== TG 18:0_32:1 ==

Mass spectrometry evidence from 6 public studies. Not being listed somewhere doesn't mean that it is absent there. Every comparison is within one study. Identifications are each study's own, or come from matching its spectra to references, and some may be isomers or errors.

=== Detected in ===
* N/TERT-1 cells (Homo sapiens)	1 study
* blood serum (Homo sapiens)	1 study
* blood plasma (Homo sapiens)	1 study
* breast cancer cell lines (Homo sapiens)	1 study
* EO771 cells (Mus musculus)	1 study

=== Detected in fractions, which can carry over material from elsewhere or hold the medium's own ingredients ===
* BV-2 cells, culture medium (Mus musculus)	1 study